**Early milk lipids of mouse dams with fatty liver disease and impaired litters versus control dams**

Dams with metabolic dysfunction-associated steatotic liver disease (MASLD), whose litters were classified as impaired, were compared with healthy control dams. The study links maternal MASLD to a shortfall of ketone bodies in nursing pups and to later memory problems. Milk from lactation days 1 to 3 was pooled per dam and lipids were profiled by reversed-phase LC-MS.

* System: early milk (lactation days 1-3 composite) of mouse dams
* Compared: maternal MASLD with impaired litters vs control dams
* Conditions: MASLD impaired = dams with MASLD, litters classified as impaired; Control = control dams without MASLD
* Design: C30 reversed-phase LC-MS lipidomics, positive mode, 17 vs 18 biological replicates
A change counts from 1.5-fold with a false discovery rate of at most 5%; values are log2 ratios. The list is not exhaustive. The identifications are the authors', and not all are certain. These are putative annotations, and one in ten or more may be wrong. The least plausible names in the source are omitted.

Of 401 compounds compared, 8 were higher and 7 lower in “MASLD impaired” than in “Control”.

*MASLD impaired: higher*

| metabolite | log2 fold change | consistent replicates | q |
| --- | --- | --- | --- |
| TG 12:0_14:0_14:1 | +1.4 | 17/17 | 2e-09 |
| PS 18:1_18:1 | +1.1 | 17/17 | 5e-10 |
| DG 16:0_18:1 | +0.9 | 17/17 | 7e-08 |
| LPE 12:0 | +0.8 | 17/17 | 4e-06 |
| TG 16:1_18:0_20:4 | +0.6 | 16/17 | 2e-06 |
| TG 16:1_18:1_18:2 | +0.6 | 15/17 | 7e-05 |
| MG 16:0 | +0.6 | 16/17 | 6e-05 |
| TG 16:1_18:0_18:1 | +0.6 | 16/17 | 7e-05 |

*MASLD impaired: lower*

| molecule | log2 fold change | consistent replicates | q |
| --- | --- | --- | --- |
| TG 18:0_18:1_18:3 | -2.0 | 17/17 | 4e-08 |
| DG 8:0_18:2 | -1.0 | 17/17 | 2e-08 |
| Cer 18:1;O2/18:0 | -0.9 | 16/17 | 1e-05 |
| TG 8:0_16:0_16:1 | -0.7 | 17/17 | 2e-11 |
| DG 12:0_18:3 | -0.6 | 15/17 | 0.003 |
| HexCer 18:2;O2/18:0 | -0.6 | 17/17 | 7e-09 |
| TG 14:0_18:1_18:2 | -0.6 | 17/17 | 3e-06 |

Shifts are modest and spread across lipid classes, with no one class moving as a block. The largest is a fall in TG 18:0_18:1_18:3, about fourfold.